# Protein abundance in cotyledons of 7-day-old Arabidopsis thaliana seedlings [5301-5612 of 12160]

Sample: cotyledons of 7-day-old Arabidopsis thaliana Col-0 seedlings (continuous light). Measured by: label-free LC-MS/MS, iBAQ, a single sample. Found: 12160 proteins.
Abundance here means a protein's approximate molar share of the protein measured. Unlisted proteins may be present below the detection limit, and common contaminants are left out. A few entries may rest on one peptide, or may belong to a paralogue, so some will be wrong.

| Symbol | Protein id | Description | Share (ppm) |
| --- | --- | --- | --- |
| At5g66810 | AT5G66810 | CTLH domain-containing protein | 6.7 |
| SR | Q2PGG3 | Serine racemase | 6.7 |
| At1g77700 | AT1G77700 | Pathogenesis-related thaumatin superfamily protein | 6.7 |
| MPK20 | Q9SJG9 | Mitogen-activated protein kinase 20 | 6.7 |
| At4g30600 | AT4G30600 | AT4g30600/F17I23_60 | 6.7 |
| AT5G50050 | AT5G50050 |  | 6.7 |
| NRT3.1 | Q9FGS5 | High-affinity nitrate transporter 3.1 | 6.7 |
| At3g47630 | AT3G47630 | Phosphatidate cytidylyltransferase, mitochondrial | 6.6 |
| At1g26690 | Q9LQY3 | Transmembrane emp24 domain-containing protein p24delta9 | 6.6 |
| At5g23535 | AT5G23535 | (thale cress) hypothetical protein | 6.6 |
| At1g07080 | AT1G07080 | At1g07080/F10K1_15 | 6.6 |
| PTI13 | B9DFG5 | PTI1-like tyrosine-protein kinase 3 | 6.6 |
| At1g14620 | AT1G14620 | Large ribosomal subunit protein mL46 | 6.6 |
| UGT86A1 | Q9SJL0 | UDP-glycosyltransferase 86A1 | 6.6 |
| At3g22120 | AT3G22120 | Hydrophobic seed protein domain-containing protein | 6.6 |
| EMB260 | AT1G24340 |  | 6.6 |
| At2g18330 | AT2G18330 | AAA-type ATPase family protein | 6.6 |
| ACA1 | Q37145 | Calcium-transporting ATPase 1 | 6.6 |
| PUR3 | P52422 | Phosphoribosylglycinamide formyltransferase, chloroplastic | 6.6 |
| At3g55890 | Q9LY56 | Protein yippee-like At3g55890 | 6.6 |
| At4g37820 | AT4G37820 | Transmembrane protein | 6.6 |
| LCD | Q9M1R1 | L-cysteine desulfhydrase | 6.6 |
| CSK | F4HVG8 | Chloroplast sensor kinase, chloroplastic | 6.6 |
| UBC16 | Q9FWT2 | Probable ubiquitin-conjugating enzyme E2 16 | 6.6 |
| CTN | F4I2J8 | Splicing factor Cactin | 6.6 |
| BZIP30 | Q9SIG8 | bZIP transcription factor 30 | 6.6 |
| CSY1 | Q9LXS7 | Citrate synthase 1, peroxisomal | 6.6 |
| PRP40A | B6EUA9 | Pre-mRNA-processing protein 40A | 6.6 |
| CNX3 | Q39056 | Cyclic pyranopterin monophosphate synthase, mitochondrial | 6.6 |
| OBE3 | Q94B71 | Protein OBERON 3 | 6.6 |
| At2g27900 | AT2G27900 | AT2G27900 protein | 6.6 |
| At5g07910 | AT5G07910 | Leucine-rich repeat (LRR) family protein | 6.6 |
| At2g20330 | AT2G20330 | At2g20330/F11A3.12 | 6.5 |
| RTNLB8 | Q9SS37 | Reticulon-like protein B8 | 6.5 |
| At3g45740 | AT3G45740 | Hydrolase family protein / HAD-superfamily protein | 6.5 |
| At2g20390 | AT2G20390 | Cytochrome oxidase complex assembly protein | 6.5 |
| PVA42 | Q8VYN2 | Vesicle-associated protein 4-2 | 6.5 |
| At2g25355 | AT2G25355 | Ribosomal RNA-processing protein 40 | 6.5 |
| 5FCL | Q8L539 | 5-formyltetrahydrofolate cyclo-ligase, mitochondrial | 6.5 |
| LOG2 | Q9S752 | Probable E3 ubiquitin-protein ligase LOG2 | 6.5 |
| SMC1 | Q6Q1P4 | Structural maintenance of chromosomes protein 1 | 6.5 |
| COG2 | F4JRR1 | Conserved oligomeric Golgi complex subunit 2 | 6.5 |
| At2g24395 | AT2G24395 | Uncharacterized protein | 6.5 |
| AT3G55190 | AT3G55190 |  | 6.5 |
| VPS54 | F4JT76 | Vacuolar protein sorting-associated protein 54, chloroplastic | 6.5 |
| At2g32650 | AT2G32650 | At2g32650 | 6.5 |
| WDR26 | Q9FNN2 | WD repeat-containing protein 26 homolog | 6.5 |
| VAMP724 | O23429 | Vesicle-associated membrane protein 724 | 6.5 |
| At5g20130 | AT5G20130 | (thale cress) hypothetical protein | 6.5 |
| CID12 | Q9S7N9 | Polyadenylate-binding protein-interacting protein 12 | 6.5 |
| At3g12685 | AT3G12685 | Acid phosphatase/vanadium-dependent haloperoxidase-related protein | 6.5 |
| SRT2 | Q94AQ6 | NAD-dependent protein deacylase SRT2 | 6.5 |
| AERO2 | Q7X9I4 | Endoplasmic reticulum oxidoreductin-2 | 6.5 |
| DDB1B | O49552 | DNA damage-binding protein 1b | 6.5 |
| NPQ6 | AT5G43050 |  | 6.5 |
| At4g38550 | AT4G38550 | Phospholipase-like protein (PEARLI 4) family protein | 6.5 |
| XRN3 | Q9FQ03 | 5'-3' exoribonuclease 3 | 6.4 |
| THO5B | F4K4J0 | THO complex subunit 5B | 6.4 |
| IMPA3 | O04294 | Importin subunit alpha-3 | 6.4 |
| CRWN3 | Q9CA42 | Protein CROWDED NUCLEI 3 | 6.4 |
| PDS5C | Q8GUP3 | Sister chromatid cohesion protein PDS5 homolog C | 6.4 |
| ACD11 | O64587 | Accelerated cell death 11 | 6.4 |
| At4g17540 | AT4G17540 | Uncharacterized protein | 6.4 |
| MOR1 | Q94FN2 | Protein MOR1 | 6.4 |
| AT3G14900 | AT3G14900 |  | 6.4 |
| PUX5 | Q7Y175 | Plant UBX domain-containing protein 5 | 6.4 |
| At4g05150 | AT4G05150 | Uncharacterized protein AT4g05150 | 6.4 |
| GK3 | Q94JM2 | Guanylate kinase 3, chloroplastic | 6.4 |
| At1g50570 | AT1G50570 | At1g50570 | 6.4 |
| At5g19850 | AT5G19850 | AB hydrolase-1 domain-containing protein | 6.4 |
| CDC48E | Q9LZF6 | Cell division control protein 48 homolog E | 6.4 |
| SCYL2B | Q9C9H8 | SCY1-like protein 2 B | 6.4 |
| OTP51 | Q9XIL5 | Pentatricopeptide repeat-containing protein At2g15820, chloroplastic | 6.4 |
| RPN9A | Q8RWF0 | 26S proteasome non-ATPase regulatory subunit 13 homolog A | 6.4 |
| ASIL1 | Q9SYG2 | Trihelix transcription factor ASIL1 | 6.4 |
| GYRBC | Q9SS38 | DNA gyrase subunit B, chloroplastic | 6.4 |
| FPP4 | Q0WSY2 | Filament-like plant protein 4 | 6.4 |
| SFP1 | Q94CI7 | Sugar transporter ERD6-like 17 | 6.4 |
| At2g45630 | AT2G45630 | Putative glycerate dehydrogenase | 6.4 |
| AAO1 | Q7G193 | Indole-3-acetaldehyde oxidase | 6.4 |
| At1g56220 | Q8LD26 | Dormancy-associated protein homolog 3 | 6.4 |
| At5g40020 | AT5G40020 | Thaumatin-like protein | 6.4 |
| At5g24340 | AT5G24340 | 3'-5' exonuclease domain-containing protein | 6.4 |
| AT3G06670 | AT3G06670 |  | 6.4 |
| At5g50380 | AT5G50380 | Exocyst subunit Exo70 family protein | 6.4 |
| XXT5 | Q9CA75 | Probable xyloglucan 6-xylosyltransferase 5 | 6.4 |
| APUM2 | Q9ZW06 | Pumilio homolog 2 | 6.4 |
| At2g17033 | Q8GWA9 | Pentatricopeptide repeat-containing protein At2g17033 | 6.3 |
| IWS1 | F4ICK8 | Protein IWS1 homolog 1 | 6.3 |
| AIP1-1 | Q9ZU34 | Actin-interacting protein 1-1 | 6.3 |
| RFC4 | Q93ZX1 | Replication factor C subunit 4 | 6.3 |
| At1g36980 | AT1G36980 | (thale cress) hypothetical protein | 6.3 |
| At4g08940 | AT4G08940 | At4g08940 | 6.3 |
| At5g64160 | AT5G64160 | (thale cress) hypothetical protein | 6.3 |
| At5g14600 | AT5G14600 | tRNA (adenine(58)-N(1))-methyltransferase | 6.3 |
| GIP1 | Q8VZS6 | GBF-interacting protein 1 | 6.3 |
| At1g67870 | AT1G67870 | Glycine-rich protein | 6.3 |
| At3g17350 | AT3G17350 | non-specific serine/threonine protein kinase | 6.3 |
| APRF1 | Q9LYK6 | Protein ANTHESIS POMOTING FACTOR 1 | 6.3 |
| At3g22980 | AT3G22980 | Elongation factor-like 1 | 6.3 |
| At4g23860 | AT4G23860 | PHD finger protein-like protein | 6.3 |
| At2g30720 | AT2G30720 | Uncharacterized protein At2g30720 | 6.3 |
| RS2Z33 | Q8VYA5 | Serine/arginine-rich splicing factor RS2Z33 | 6.3 |
| MEE14 | Q9XIM0 | CCG-binding protein 1 | 6.3 |
| COG8 | Q84K25 | Conserved oligomeric Golgi complex subunit 8 | 6.3 |
| UGT73B2 | Q94C57 | UDP-glucosyl transferase 73B2 | 6.3 |
| GAUT10 | Q9SKT6 | Probable galacturonosyltransferase 10 | 6.3 |
| At1g10380 | AT1G10380 | non-specific serine/threonine protein kinase | 6.3 |
| NIT4 | P46011 | Bifunctional nitrilase/nitrile hydratase NIT4 | 6.3 |
| MOS2 | Q9C801 | Protein MOS2 | 6.3 |
| KCS8 | Q4V3C9 | 3-ketoacyl-CoA synthase 8 | 6.3 |
| At3g23310 | AT3G23310 | non-specific serine/threonine protein kinase | 6.3 |
| At5g20200 | AT5G20200 | Nucleoporin-like protein | 6.3 |
| MED9 | Q8RWA2 | Mediator of RNA polymerase II transcription subunit 9 | 6.3 |
| RPA3A | Q9LXK1 | Replication protein A 14 kDa subunit A | 6.3 |
| LTPG11 | Q9ZQI8 | Non-specific lipid transfer protein GPI-anchored 11 | 6.3 |
| KIN2 | P31169 | Stress-induced protein KIN2 | 6.3 |
| UGT86A2 | Q9ZUV0 | UDP-glycosyltransferase 86A2 | 6.3 |
| HAG3 | Q93ZR1 | Elongator complex protein 3 | 6.2 |
| BSK8 | Q9FHD7 | Serine/threonine-protein kinase BSK8 | 6.2 |
| WDR55 | O80775 | WD repeat-containing protein 55 | 6.2 |
| HOS15 | Q9FN19 | WD40 repeat-containing protein HOS15 | 6.2 |
| At2g35920 | F4ILR7 | DExH-box ATP-dependent RNA helicase DExH1 | 6.2 |
| UPF2 | F4IUX6 | Regulator of nonsense transcripts UPF2 | 6.2 |
| SULTR3;1 | Q9SV13 | Sulfate transporter 3.1 | 6.2 |
| At3g07170 | AT3G07170 | AT3G07170 protein | 6.2 |
| MDC12.19 | Q6GKV1 | Protein GET4 | 6.2 |
| MSRA5 | Q9SL43 | Peptide methionine sulfoxide reductase A5 | 6.2 |
| At1g09160 | O80492 | Probable protein phosphatase 2C 5 | 6.2 |
| C50 | Q8GUN6 | Chaperone protein dnaJ 50 | 6.2 |
| AT1G25211 | AT1G25211 |  | 6.2 |
| At1g72480 | AT1G72480 | Uncharacterized protein At1g72480 | 6.2 |
| At1g29850 | AT1G29850 | Uncharacterized protein | 6.2 |
| AT5G47420 | AT5G47420 |  | 6.2 |
| RLF | Q9LXD1 | Cytochrome b5 domain-containing protein RLF | 6.2 |
| At3g23760 | AT3G23760 | (thale cress) hypothetical protein | 6.2 |
| MIA40 | Q8GYJ4 | Mitochondrial intermembrane space import and assembly protein 40 homolog | 6.2 |
| FIS1B | Q94CK3 | Mitochondrial fission 1 protein B | 6.2 |
| RABA4B | Q9SMQ6 | Ras-related protein RABA4b | 6.2 |
| At3g13510 | AT3G13510 | (thale cress) hypothetical protein | 6.2 |
| PBL11 | P43293 | Probable serine/threonine-protein kinase PBL11 | 6.2 |
| SR30 | Q9XFR5 | Serine/arginine-rich splicing factor SR30 | 6.2 |
| SULTR3;3 | Q9SXS2 | Probable sulfate transporter 3.3 | 6.2 |
| PP2C64 | Q5PNS9 | Probable protein phosphatase 2C 64 | 6.2 |
| CPSF160 | Q9FGR0 | Cleavage and polyadenylation specificity factor subunit 1 | 6.1 |
| At5g65490 | Q9LSM5 | Protein ecdysoneless homolog | 6.1 |
| FUC1 | Q8GW72 | Alpha-L-fucosidase 1 | 6.1 |
| At5g20190 | AT5G20190 | Tetratricopeptide repeat (TPR)-like superfamily protein | 6.1 |
| EYA | O82162 | Protein phosphatase EYA | 6.1 |
| GASA11 | F4IQJ4 | Gibberellin-regulated protein 11 | 6.1 |
| PME31 | Q9LVQ0 | Pectinesterase 31 | 6.1 |
| At2g30320 | O22928 | Putative tRNA pseudouridine synthase | 6.1 |
| At4g33400 | AT4G33400 | Dem-like protein | 6.1 |
| At3g51980 | AT3G51980 | Nucleotide exchange factor Fes1 domain-containing protein | 6.1 |
| At5g52220 | AT5G52220 | Chromosome transmission fidelity-like protein | 6.1 |
| CID7 | O64843 | Polyadenylate-binding protein-interacting protein 7 | 6.1 |
| At5g13140 | AT5G13140 | Pollen Ole e 1 allergen and extensin family protein | 6.1 |
| VIL1 | Q9LHF5 | VIN3-like protein 1 | 6.1 |
| FAD8 | P48622 | Temperature-sensitive sn-2 acyl-lipid omega-3 desaturase (ferredoxin), chloroplastic | 6.1 |
| At3g52640/At3g52650 | Q8GUM5 | Nicastrin | 6.1 |
| At1g78180 | Q9C9R4 | Probable mitochondrial adenine nucleotide transporter BTL2 | 6.1 |
| CYP96A15 | Q9FVS9 | Alkane hydroxylase MAH1 | 6.1 |
| TBL15 | O80940 | Protein trichome birefringence-like 15 | 6.1 |
| At4g10280 | AT4G10280 | (thale cress) hypothetical protein | 6.1 |
| At1g30540 | AT1G30540 | N-acetyl-D-glucosamine kinase | 6.1 |
| At5g27395 | AT5G27395 | Large ribosomal subunit protein mL45 | 6.1 |
| CM1 | P42738 | Chorismate mutase 1, chloroplastic | 6.1 |
| At1g56145 | AT1G56145 | non-specific serine/threonine protein kinase | 6.1 |
| PP2C67 | Q501F9 | Probable protein phosphatase 2C 67 | 6.1 |
| CYP71B11 | P58049 | Cytochrome P450 71B11 | 6 |
| HINT3 | F4K1R2 | Adenylylsulfatase HINT3 | 6 |
| LDL1 | Q8VXV7 | Lysine-specific histone demethylase 1 homolog 1 | 6 |
| At1g33610 | AT1G33610 | Uncharacterized protein | 6 |
| DI19-1 | Q39083 | Protein DEHYDRATION-INDUCED 19 | 6 |
| At4g17650 | AT4G17650 | (thale cress) hypothetical protein | 6 |
| GSTU7 | Q9ZW24 | Glutathione S-transferase U7 | 6 |
| At5g07060 | Q9FL40 | Zinc finger CCCH domain-containing protein 53 | 6 |
| ARAC3 | Q38912 | Rac-like GTP-binding protein ARAC3 | 6 |
| At1g65030 | AT1G65030 | At1g65030 | 6 |
| GN | Q42510 | ARF guanine-nucleotide exchange factor GNOM | 6 |
| AT3G12915 | AT3G12915 |  | 6 |
| At3g52050 | AT3G52050 | Uncharacterized protein At3g52050 | 6 |
| At3g58180 | Q94JW0 | Deoxyhypusine hydroxylase | 6 |
| WNK1 | Q9CAV6 | Serine/threonine-protein kinase WNK1 | 6 |
| PUB13 | Q9SNC6 | U-box domain-containing protein 13 | 6 |
| MRPL11 | AT4G35490 |  | 6 |
| XI-2 | Q9LKB9 | Myosin-6 | 6 |
| At3g51890 | F4J5M9 | Clathrin light chain 3 | 6 |
| At2g39750 | O22285 | Probable methyltransferase PMT11 | 6 |
| LBD1 | Q9LQR0 | LOB domain-containing protein 1 | 6 |
| At1g61100 | AT1G61100 | Disease resistance protein (TIR class) | 6 |
| At3g10970 | AT3G10970 | Haloacid dehalogenase-like hydrolase (HAD) superfamily protein | 5.9 |
| ARP | P45951 | DNA-(apurinic or apyrimidinic site) endonuclease, chloroplastic | 5.9 |
| AT1G25260 | AT1G25260 |  | 5.9 |
| IPS2 | Q38862 | Inositol-3-phosphate synthase isozyme 2 | 5.9 |
| SCD2 | Q8RWD5 | Coiled-coil domain-containing protein SCD2 | 5.9 |
| PYL2 | O80992 | Abscisic acid receptor PYL2 | 5.9 |
| DDL | Q8W4D8 | FHA domain-containing protein DDL | 5.9 |
| At2g04410 | AT2G04410 | RPM1-interacting protein 4 (RIN4) family protein | 5.9 |
| At3g21360 | Q9LIG0 | Clavaminate synthase-like protein At3g21360 | 5.9 |
| RBL15 | Q8LB17 | Rhomboid-like protein 15 | 5.9 |
| IDD5 | Q9ZUL3 | Protein indeterminate-domain 5, chloroplastic | 5.9 |
| At5g01460 | Q9M028 | LIMR family protein At5g01460 | 5.9 |
| At1g72170 | AT1G72170 | MICOS complex subunit Mic10 | 5.9 |
| MIOX1 | Q8L799 | Inositol oxygenase 1 | 5.9 |
| At5g59610 | AT5G59610 | Uncharacterized protein At5g59610 | 5.9 |
| MOT2 | Q0WP36 | Molybdate transporter 2 | 5.9 |
| AT5G42150 | AT5G42150 |  | 5.9 |
| DPMS1 | Q9LM93 | Dolichol-phosphate mannosyltransferase subunit 1 | 5.9 |
| At5g62650 | AT5G62650 | Tic22-like family protein | 5.9 |
| At1g33290 | AT1G33290 | P-loop containing nucleoside triphosphate hydrolases superfamily protein | 5.9 |
| PCR5 | Q9LS45 | Protein PLANT CADMIUM RESISTANCE 5 | 5.9 |
| ELP4 | Q9C778 | Elongator complex protein 4 | 5.9 |
| BRI1 | O22476 | Protein BRASSINOSTEROID INSENSITIVE 1 | 5.9 |
| At3g02510 | AT3G02510 | Regulator of chromosome condensation (RCC1) family protein | 5.9 |
| CCR4-3 | Q9LS39 | Carbon catabolite repressor protein 4 homolog 3 | 5.9 |
| TGA1 | Q39237 | Transcription factor TGA1 | 5.9 |
| ARL2 | Q9ZPX1 | ADP-ribosylation factor-like protein 2 | 5.9 |
| PCMP-E88 | Q9SS83 | Pentatricopeptide repeat-containing protein At3g09040, mitochondrial | 5.9 |
| At3g03340 | AT3G03340 | Uncharacterized protein At3g03340 | 5.9 |
| SBT4.14 | Q9LLL8 | Subtilisin-like protease SBT4.14 | 5.9 |
| FCLY | P57681 | Farnesylcysteine lyase | 5.9 |
| CAR8 | O49303 | Protein C2-DOMAIN ABA-RELATED 8 | 5.9 |
| At5g27990 | AT5G27990 | Pre-rRNA-processing protein TSR2 | 5.9 |
| At1g11320 | AT1G11320 | GDSL esterase/lipase | 5.9 |
| At1g27430 | AT1G27430 | GYF domain-containing protein | 5.9 |
| STP14 | Q8GW61 | Sugar transport protein 14 | 5.9 |
| At1g03030 | AT1G03030 | (thale cress) hypothetical protein | 5.9 |
| At1g32780 | A1L4Y2 | Alcohol dehydrogenase-like 3 | 5.9 |
| ATJ13 | Q39079 | Chaperone protein dnaJ 13 | 5.9 |
| CBSDUF2 | Q4V3C7 | DUF21 domain-containing protein At4g14230 | 5.9 |
| SAG21 | Q93WF6 | Protein SENESCENCE-ASSOCIATED GENE 21, mitochondrial | 5.9 |
| DXO1 | Q8RY73 | NAD-capped RNA hydrolase DXO1 | 5.8 |
| At3g18240 | AT3G18240 | Small ribosomal subunit protein mS35 mitochondrial conserved domain-containing protein | 5.8 |
| At5g65910 | AT5G65910 | BSD domain-containing protein | 5.8 |
| LIP2P | Q948J9 | Octanoyltransferase LIP2p, chloroplastic | 5.8 |
| GSTF7 | Q9SRY5 | Glutathione S-transferase F7 | 5.8 |
| PPC6-1 | Q9M8R7 | Probable protein phosphatase 2C 33 | 5.8 |
| MAG5 | Q9FGK9 | Protein transport protein SEC16A homolog | 5.8 |
| UGT74F1 | O22820 | Flavonol 7-O-beta-glucosyltransferase UGT74F1 | 5.8 |
| TPR4 | Q27GK7 | Topless-related protein 4 | 5.8 |
| ASG2 | Q94BQ3 | Protein ALTERED SEED GERMINATION 2 | 5.8 |
| URM1-1 | A0MDQ1 | Ubiquitin-related modifier 1 homolog 1 | 5.8 |
| CID3 | Q8L793 | Polyadenylate-binding protein-interacting protein 3 | 5.8 |
| At1g48090 | AT1G48090 | Calcium-dependent lipid-binding family protein | 5.8 |
| SAE1A | Q8VY78 | SUMO-activating enzyme subunit 1A | 5.8 |
| AKRP | Q05753 | Ankyrin repeat domain-containing protein, chloroplastic | 5.8 |
| At4g31810 | Q8RXN4 | Small ribosomal subunit protein mS47 | 5.8 |
| RPS26A | P49206 | Small ribosomal subunit protein eS26y | 5.8 |
| At2g37300 | AT2G37300 | At2g37300 | 5.8 |
| XI-E | F4HWY6 | Myosin-11 | 5.8 |
| At2g38870 | AT2G38870 | Protease inhibitor | 5.8 |
| AT3G10630 | AT3G10630 | Glycosyltransferase | 5.8 |
| At1g30440 | Q9S9Q9 | BTB/POZ domain-containing protein At1g30440 | 5.8 |
| At2g38780 | AT2G38780 | Cytochrome C oxidase subunit | 5.8 |
| At3g49601 | AT3G49601 | Pre-mRNA-splicing factor | 5.8 |
| TUN | Q8L7M0 | UDP-glycosyltransferase TURAN | 5.8 |
| At5g51140 | Q9LU60 | RNA pseudouridine synthase 7 | 5.8 |
| At4g36680 | Q9M065 | Small ribosomal subunit protein mL103 (rPPR7) | 5.8 |
| At2g30105 | P0C895 | LRR repeats and ubiquitin-like domain-containing protein At2g30105 | 5.8 |
| At1g79080 | A3KPF8 | Pentatricopeptide repeat-containing protein At1g79080, chloroplastic | 5.8 |
| NTAQ1 | O22944 | Protein N-terminal glutamine amidohydrolase | 5.7 |
| LUH | O48847 | Transcriptional corepressor LEUNIG_HOMOLOG | 5.7 |
| At4g30490 | AT4G30490 | AFG1-like ATPase family protein | 5.7 |
| LOX6 | Q9CAG3 | Lipoxygenase 6, chloroplastic | 5.7 |
| KIN7K | F4J8L3 | Kinesin-like protein KIN-7K, chloroplastic | 5.7 |
| CIP111 | Q9LET7 | Calmodulin-interacting protein 111 | 5.7 |
| At5g09880 | AT5G09880 | Splicing factor-like protein | 5.7 |
| SC35 | Q9FMG4 | Serine/arginine-rich splicing factor SC35 | 5.7 |
| At4g01330 | AT4G01330 | non-specific serine/threonine protein kinase | 5.7 |
| PEX1 | Q9FNP1 | Peroxisomal ATPase PEX1 | 5.7 |
| At5g18550 | Q6NPN3 | Zinc finger CCCH domain-containing protein 58 | 5.7 |
| At1g20760 | AT1G20760 | Uncharacterized protein At1g20760 | 5.7 |
| GNAT3 | Q940H2 | GCN5-related N-acetyltransferase 3, chloroplastic | 5.7 |
| PLT5 | Q8VZ80 | Polyol transporter 5 | 5.7 |
| PA200 | F4JC97 | Proteasome activator subunit 4 | 5.7 |
| At1g54790 | Q3ECP6 | GDSL esterase/lipase At1g54790 | 5.7 |
| MES8 | O80475 | Methylesterase 8 | 5.7 |
| At1g23750 | AT1G23750 | F5O8.30 protein | 5.7 |
| CAR10 | Q9ZVF1 | Protein C2-DOMAIN ABA-RELATED 10 | 5.7 |
| TBL37 | O22960 | Protein trichome birefringence-like 37 | 5.7 |
| At3g33530 | AT3G33530 | Transducin family protein / WD-40 repeat family protein | 5.7 |
| At4g31115 | AT4G31115 | DUF1997 family protein, putative (DUF1997) | 5.7 |
| AUG4 | Q8GYM3 | AUGMIN subunit 4 | 5.7 |
| LRR1 | Q9FPJ5 | Leucine-rich repeat protein 1 | 5.7 |
| At5g18230 | AT5G18230 | Uncharacterized protein At5g18230 | 5.7 |
| NUP58 | Q8RWH9 | Nuclear pore complex protein NUP58 | 5.7 |
| At2g26780 | AT2G26780 | ARM repeat superfamily protein | 5.7 |
| At1g48170 | AT1G48170 | Proteasome assembly chaperone | 5.7 |
| At2g38090 | AT2G38090 | Duplicated homeodomain-like superfamily protein | 5.7 |
| P4H3 | Q9LN20 | Probable prolyl 4-hydroxylase 3 | 5.7 |
| IGMT1 | Q9LPU5 | Indole glucosinolate O-methyltransferase 1 | 5.7 |
| At2g25720 | AT2G25720 | Uncharacterized protein | 5.7 |
| LPEAT1 | Q8L7R3 | Lysophospholipid acyltransferase LPEAT1 | 5.7 |
| At5g15270 | AT5G15270 | RNA-binding KH domain-containing protein | 5.7 |
| At2g39805 | AT2G39805 | Protein YIP | 5.6 |
| At3g16200 | AT3G16200 | DNA-directed RNA polymerase subunit beta | 5.6 |
| At4g01410 | AT4G01410 | At4g01410 | 5.6 |
| CSLC6 | Q9SRT3 | Probable xyloglucan glycosyltransferase 6 | 5.6 |
| AT3G49990 | AT3G49990 |  | 5.6 |
| NUDT24 | P0C026 | Nudix hydrolase 24, chloroplastic | 5.6 |
| GGT3 | Q9M0G0 | Glutathione hydrolase 3 | 5.6 |
| PI4KA1 | Q9SXA1 | Phosphatidylinositol 4-kinase alpha 1 | 5.6 |
| At1g26170 | AT1G26170 | ARM repeat superfamily protein | 5.6 |
| GRIP | Q8S2T0 | Protein GRIP | 5.6 |
| CYSTM8 | Q8W472 | Protein CYSTEINE-RICH TRANSMEMBRANE MODULE 8 | 5.6 |
| CFM2 | Q8L7C2 | CRM-domain containing factor CFM2, chloroplastic | 5.6 |
| HDA2 | Q944K3 | Histone deacetylase 2 | 5.6 |
| At1g01730 | AT1G01730 | T1N6.14 protein | 5.6 |
| AGL66 | Q1PFC2 | Agamous-like MADS-box protein AGL66 | 5.6 |
| BHLH128 | Q8H102 | Transcription factor bHLH128 | 5.6 |
| PUB6 | O48700 | U-box domain-containing protein 6 | 5.6 |